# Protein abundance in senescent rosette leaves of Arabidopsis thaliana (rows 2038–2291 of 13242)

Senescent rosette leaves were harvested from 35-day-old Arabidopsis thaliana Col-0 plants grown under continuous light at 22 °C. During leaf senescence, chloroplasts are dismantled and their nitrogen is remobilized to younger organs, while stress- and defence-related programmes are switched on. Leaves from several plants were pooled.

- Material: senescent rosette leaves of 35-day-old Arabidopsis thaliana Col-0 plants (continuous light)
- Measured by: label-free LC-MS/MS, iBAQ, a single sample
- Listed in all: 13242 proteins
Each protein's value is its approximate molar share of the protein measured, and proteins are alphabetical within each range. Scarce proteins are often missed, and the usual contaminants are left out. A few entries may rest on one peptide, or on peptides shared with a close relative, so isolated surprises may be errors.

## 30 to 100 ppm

| Gene | Protein |
| --- | --- |
| ABC1K3 | Protein ACTIVITY OF BC1 COMPLEX KINASE 3, chloroplastic |
| ABC1K7 | Protein ACTIVITY OF BC1 COMPLEX KINASE 7, chloroplastic |
| ABCC2 | ABC transporter C family member 2 |
| ABCF4 | ABC transporter F family member 4 |
| ACX2 | Acyl-coenzyme A oxidase 2, peroxisomal |
| ADH1 | Alcohol dehydrogenase class-P |
| ADPG1 | Polygalacturonase ADPG1 |
| AIG2LB | AIG2-like protein B |
| ANN2 | Annexin D2 |
| APS2 | ATP sulfurylase 2 |
| ARP4 | Actin-related protein 4 |
| ASA1 | Anthranilate synthase alpha subunit 1, chloroplastic |
| At1g01080 | RNA-binding (RRM/RBD/RNP motifs) family protein |
| At1g04350 | 1-aminocyclopropane-1-carboxylate oxidase homolog 6 |
| At1g04970 | Putative BPI/LBP family protein At1g04970 |
| At1g15540 | 2-oxoglutarate-dependent dioxygenase-like protein |
| At1g21350 | At1g21350 |
| At1g29040 | 50S ribosomal protein L34 |
| At1g33030 | O-methyltransferase family protein |
| At1g33610 | Uncharacterized protein |
| At1g51060 | Probable histone H2A.1 |
| At1g52600 | Signal peptidase complex catalytic subunit SEC11 |
| At1g54220 | Dihydrolipoyllysine-residue acetyltransferase component 3 of pyruvate dehydrogenase complex, mitochondrial |
| At1g56700 | Peptidase C15, pyroglutamyl peptidase I-like protein |
| At1g68185 | Ubiquitin-like superfamily protein |
| At1g69460 | Transmembrane emp24 domain-containing protein p24delta10 |
| At1g70820 | phosphoglucomutase (alpha-D-glucose-1,6-bisphosphate-dependent) |
| At1g71840 | Transducin family protein / WD-40 repeat family protein |
| At1g73650 | Steroid 5-alpha reductase C-terminal domain-containing protein |
| At1g77060 | Carboxyvinyl-carboxyphosphonate phosphorylmutase, chloroplastic |
| At1g78140 | Uncharacterized methyltransferase At1g78140, chloroplastic |
| At1g80480 | CobW C-terminal domain-containing protein |
| At2g17340 | Damage-control phosphatase At2g17340 |
| At2g20920 | (thale cress) hypothetical protein |
| At2g21960 | Expressed protein |
| At2g24580 | Probable sarcosine oxidase |
| At2g25310 | ER membrane protein complex subunit-like protein (DUF2012) |
| At2g33220 | NADH dehydrogenase [ubiquinone] 1 alpha subcomplex subunit 13-B |
| At2g34310 | Uncharacterized protein |
| At2g41380 | (thale cress) hypothetical protein |
| At2g44310 | (thale cress) hypothetical protein |
| At2g47970 | NPL4-like protein 2 |
| At3g02880 | Probable inactive receptor kinase At3g02880 |
| At3g03270 | (thale cress) hypothetical protein |
| AT3G08600 |  |
| At3g09580 | (thale cress) hypothetical protein |
| At3g18940 | Uncharacterized protein At3g18940 |
| At3g19000 | 2-oxoglutarate (2OG) and Fe(II)-dependent oxygenase superfamily protein |
| At3g19990 | Uncharacterized protein At3g19990 |
| At3g20790 | NAD(P)-binding Rossmann-fold superfamily protein |
| At3g22850 | (thale cress) hypothetical protein |
| At3g47590 | Alpha/beta-Hydrolases superfamily protein |
| At3g51140 | DnaJ (DUF3353) |
| At4g00585 | Transmembrane protein |
| At4g12300 | Cytochrome P450 |
| At4g18253 | Receptor Serine/Threonine kinase-like protein |
| At4g28400 | Probable protein phosphatase 2C 58 |
| At4g33500 | Probable protein phosphatase 2C 62 |
| At4g34480 | Glucan endo-1,3-beta-glucosidase 7 |
| At4g34920 | Phosphatidylinositol-specific phospholipase C X domain-containing protein |
| At4g37310 | Cytochrome P450 like protein |
| AT5G04750 |  |
| AT5G05520 |  |
| At5g10460 | At5g10460 |
| At5g14910 | AT5g14910/F2G14_30 |
| At5g19370 | Rhodanese-like/PpiC domain-containing protein 12, chloroplastic |
| At5g22580 | Stress-response A/B barrel domain-containing protein At5g22580 |
| At5g24710 | Uncharacterized protein At5g24710 |
| At5g25940 | Nodulin-like protein |
| At5g38830 | Cysteine--tRNA ligase 2, cytoplasmic |
| At5g42570 | Endoplasmic reticulum transmembrane protein |
| AT5G43960 |  |
| At5g44320 | Eukaryotic translation initiation factor 3 subunit D |
| At5g45170 | Haloacid dehalogenase-like hydrolase (HAD) superfamily protein |
| At5g47890 | NADH dehydrogenase [ubiquinone] 1 alpha subcomplex subunit 2 |
| At5g48960 | HAD-superfamily hydrolase, subfamily IG, 5'-nucleotidase |
| At5g53140 | Probable protein phosphatase 2C 76 |
| At5g61820 | Stress up-regulated Nod 19 protein |
| At5g64380 | fructose-bisphosphatase |
| ATR1 | NADPH--cytochrome P450 reductase 1 |
| BCCP1 | Biotin carboxyl carrier protein of acetyl-CoA carboxylase 1, chloroplastic |
| BGAL2 | Beta-galactosidase 2 |
| BOB1 | Protein BOBBER 1 |
| BSK1 | Serine/threonine-protein kinase BSK1 |
| CAD9 | Probable cinnamyl alcohol dehydrogenase 9 |
| CBF5 | H/ACA ribonucleoprotein complex subunit 4 |
| CCD4 | Probable carotenoid cleavage dioxygenase 4, chloroplastic |
| CHC1 | Clathrin heavy chain 1 |
| CJD1 | Protein CHLOROPLAST J-LIKE DOMAIN 1, chloroplastic |
| COR47 | Dehydrin COR47 |
| CP29A | 29 kDa ribonucleoprotein, chloroplastic |
| CXE5 | Probable carboxylesterase 5 |
| CYP706A6 |  |
| CYP71B20 | Cytochrome P450 71B20 |
| CYP71B5 | Cytochrome P450 71B5 |
| DAPB1 | 4-hydroxy-tetrahydrodipicolinate reductase 1, chloroplastic |
| DCP5 | Protein decapping 5 |
| DEK3 | DEK domain-containing chromatin-associated protein 3 |
| DPE1 | 4-alpha-glucanotransferase DPE1, chloroplastic/amyloplastic |
| DRG3 | Developmentally-regulated G-protein 3 |
| DXR | 1-deoxy-D-xylulose 5-phosphate reductoisomerase, chloroplastic |
| ECA1 | Calcium-transporting ATPase 1, endoplasmic reticulum-type |
| ECR1 | NEDD8-activating enzyme E1 catalytic subunit |
| EGY2 | Probable zinc metalloprotease EGY2, chloroplastic |
| EIF2B | Eukaryotic translation initiation factor 2 subunit beta |
| EMB1187 | Probable ethanolamine kinase |
| ENODL1 | Early nodulin-like protein 1 |
| ERD15 | Protein EARLY RESPONSIVE TO DEHYDRATION 15 |
| FCLY | Farnesylcysteine lyase |
| FER4 | Ferritin-4, chloroplastic |
| FOX1 | Berberine bridge enzyme-like 3 |
| FTSZ1 | Cell division protein FtsZ homolog 1, chloroplastic |
| FTSZ2-1 | Cell division protein FtsZ homolog 2-1, chloroplastic |
| GAMMA-ADR | AP-1 complex subunit gamma-1 |
| GGCT2;3 | Gamma-glutamylcyclotransferase 2-3 |
| GGH3 | Probable gamma-glutamyl hydrolase 3 |
| GLP10 | Germin-like protein subfamily 2 member 4 |
| GLP9 | Germin-like protein subfamily 1 member 8 |
| GLU2 | Ferredoxin-dependent glutamate synthase 2, chloroplastic |
| GPT1 | Glucose-6-phosphate/phosphate translocator 1, chloroplastic |
| GPX5 | Probable glutathione peroxidase 5 |
| GRXS17 | Monothiol glutaredoxin-S17 |
| GSDA | Guanosine deaminase |
| GSTL2 | Glutathione S-transferase L2, chloroplastic |
| GSTU16 | Glutathione S-transferase U16 |
| GSTZ1 | Glutathione S-transferase Z1 |
| HDT3 | Histone deacetylase HDT3 |
| HIPP25 | Heavy metal-associated isoprenylated plant protein 25 |
| HIR4 | Hypersensitive-induced response protein 4 |
| HMGS | Hydroxymethylglutaryl-CoA synthase |
| HON4 |  |
| HSBP | Heat shock factor-binding protein |
| HSP70-4 | Heat shock 70 kDa protein 4 |
| HSP90-1 | Heat shock protein 90-1 |
| HSP90-6 | Heat shock protein 90-6, mitochondrial |
| IBR3 | Probable acyl-CoA dehydrogenase IBR3 |
| JOX2 | Jasmonate-induced oxygenase 2 |
| KAI2 | Probable esterase KAI2 |
| KCR1 | Very-long-chain 3-oxoacyl-CoA reductase 1 |
| KOC1 | Protein KINASE OF THE OUTER CHLOROPLAST MEMBRANE 1 |
| LACS9 | Long chain acyl-CoA synthetase 9, chloroplastic |
| LESV | Protein LIKE EARLY STARVATION, chloroplastic |
| LGALDH | L-galactose dehydrogenase |
| LKR/SDH | Alpha-aminoadipic semialdehyde synthase |
| LTPG31 | Non-specific lipid transfer protein GPI-anchored 31 |
| MBD10 | Methyl-CpG-binding domain-containing protein 10 |
| MCCB | Methylcrotonoyl-CoA carboxylase beta chain, mitochondrial |
| MES10 | Methylesterase 10 |
| MPPalpha2 | Probable mitochondrial-processing peptidase subunit alpha-2, chloroplastic/mitochondrial |
| MSI1 | Histone-binding protein MSI1 |
| MVP1 | Inactive GDSL esterase/lipase-like protein 25 |
| NATA1 | L-ornithine N5-acetyltransferase NATA1 |
| ndhI | NAD(P)H-quinone oxidoreductase subunit I, chloroplastic |
| ndhO | NAD(P)H-quinone oxidoreductase subunit O, chloroplastic |
| NMT1 | Phosphoethanolamine N-methyltransferase 1 |
| NOP56 |  |
| NUDT1 | Nudix hydrolase 1 |
| OSCA3.1 | Hyperosmolality-gated Ca2+ permeable channel 3.1 |
| P4H2 | Prolyl 4-hydroxylase 2 |
| P5CSB | Delta-1-pyrroline-5-carboxylate synthase B |
| PAB8 | Polyadenylate-binding protein 8 |
| PAP17 | Purple acid phosphatase 17 |
| PCBER1 | Phenylcoumaran benzylic ether reductase 1 |
| PCR1 | Protein PLANT CADMIUM RESISTANCE 1 |
| PDCB4 | PLASMODESMATA CALLOSE-BINDING PROTEIN 4 |
| PDH-E1 ALPHA | Pyruvate dehydrogenase E1 component subunit alpha-3, chloroplastic |
| PDIL1-6 | Protein disulfide isomerase-like 1-6 |
| PDX11 | Pyridoxal 5'-phosphate synthase subunit PDX1.1 |
| PDX2 | Probable pyridoxal 5'-phosphate synthase subunit PDX2 |
| PER3 | Peroxidase 3 |
| PER51 | Peroxidase 51 |
| PER67 | Peroxidase 67 |
| PFP-BETA1 | Pyrophosphate--fructose 6-phosphate 1-phosphotransferase subunit beta 1 |
| PFP-BETA2 | Pyrophosphate--fructose 6-phosphate 1-phosphotransferase subunit beta 2 |
| PIP | Proline iminopeptidase |
| PKP1 | Plastidial pyruvate kinase 1, chloroplastic |
| PMAT1 | Phenolic glucoside malonyltransferase 1 |
| PME61 | Probable pectinesterase/pectinesterase inhibitor 61 |
| PNSL1 | Photosynthetic NDH subunit of lumenal location 1, chloroplastic |
| PORC | Protochlorophyllide reductase C, chloroplastic |
| PPC4-2 | Probable protein phosphatase 2C 21 |
| PPH | Pheophytinase, chloroplastic |
| PRA1B1 | PRA1 family protein B1 |
| PRP19A | Pre-mRNA-processing factor 19 homolog 1 |
| PSD3 | Phosphatidylserine decarboxylase proenzyme 3 |
| PSL4 | Glucosidase 2 subunit beta |
| PUR2 | Phosphoribosylamine--glycine ligase, chloroplastic |
| PXMT1 | Paraxanthine methyltransferase 1 |
| PYRB | Aspartate carbamoyltransferase, chloroplastic |
| QPT | Nicotinate-nucleotide pyrophosphorylase [carboxylating], chloroplastic |
| RABA4A | Ras-related protein RABA4a |
| RABF2B | Ras-related protein RABF2b |
| RAD23C | Ubiquitin receptor RAD23c |
| RAE1 | Protein RAE1 |
| RANBP1B | Ran-binding protein 1 homolog b |
| RANBP1C | Ran-binding protein 1 homolog c |
| RIN1 | RuvB-like protein 1 |
| RLP51 | Receptor-like protein 51 |
| RNJ | Ribonuclease J |
| RNS1 | Ribonuclease 1 |
| RPL10 | Large ribosomal subunit protein uL10c |
| RPL4 | Large ribosomal subunit protein uL4c |
| RPL7C | Large ribosomal subunit protein uL30x |
| RPL9 | Large ribosomal subunit protein bL9c |
| RPN5A | 26S proteasome non-ATPase regulatory subunit 12 homolog A |
| RPS16-1 | Small ribosomal subunit protein bS16cy |
| RPS25E | Small ribosomal subunit protein eS25w |
| rps4 | Small ribosomal subunit protein uS4c |
| RPS9C | Small ribosomal subunit protein uS4y |
| RSZ22 | Serine/arginine-rich splicing factor RSZ22 |
| RTNLB8 | Reticulon-like protein B8 |
| SAE1B-2 |  |
| SAP130A |  |
| SBT3.3 | Subtilisin-like protease SBT3.3 |
| SEC13B | Protein transport protein SEC13 homolog B |
| SEOA | Protein SIEVE ELEMENT OCCLUSION A |
| SPMS | Spermine synthase |
| SQD1 | UDP-sulfoquinovose synthase, chloroplastic |
| SRK2A | Serine/threonine-protein kinase SRK2A |
| SRK2G | Serine/threonine-protein kinase SRK2G |
| SRP-54C | Signal recognition particle subunit SRP54 3 |
| SSL10 | Protein STRICTOSIDINE SYNTHASE-LIKE 10 |
| SSL4 | Protein STRICTOSIDINE SYNTHASE-LIKE 4 |
| SSL7 | Protein STRICTOSIDINE SYNTHASE-LIKE 7 |
| STIC2 | Nucleoid-associated protein At2g24020, chloroplastic |
| STN7 | Serine/threonine-protein kinase STN7, chloroplastic |
| STP13 | Sugar transport protein 13 |
| SYP122 | Syntaxin-122 |
| TAT | Tyrosine aminotransferase |
| THA1 | Low-specificity L-threonine aldolase 1 |
| THA2 | Probable low-specificity L-threonine aldolase 2 |
| TIF3H1 | Eukaryotic translation initiation factor 3 subunit H |
| TIM44-2 | Mitochondrial import inner membrane translocase subunit TIM44-2 |
| TKL-2 | Transketolase-2, chloroplastic |
| TMN3 | Transmembrane 9 superfamily member 3 |
| TMN7 | Transmembrane 9 superfamily member 7 |
| TOC34 | Translocase of chloroplast 34, chloroplastic |
| TOL1 | TOM1-like protein 1 |
| TPC1 | Two pore calcium channel protein 1 |
| UBP14 | Ubiquitin carboxyl-terminal hydrolase 14 |
| UCH3 | Ubiquitin carboxyl-terminal hydrolase 3 |
| UGLYAH | (S)-ureidoglycine aminohydrolase |
| UGT74C1 | UDP-glycosyltransferase 74C1 |
| UGT79B3 | UDP-glycosyltransferase 79B3 |
| UGT89A2 | UDP-glycosyltransferase 89A2 |
| UMK1 | Probable UMP-CMP kinase 1 |
| UPS2 | Ureide permease 2 |
| VAMP713 | Vesicle-associated membrane protein 713 |
| VHA-B2 | V-type proton ATPase subunit B2 |
| VHA-c''1 | V-type proton ATPase subunit c''1 |
| VTC4 | Inositol-phosphate phosphatase |
| WPP2 | WPP domain-containing protein 2 |
| YKT61 | VAMP-like protein YKT61 |
| YSL6 | Probable metal-nicotianamine transporter YSL6 |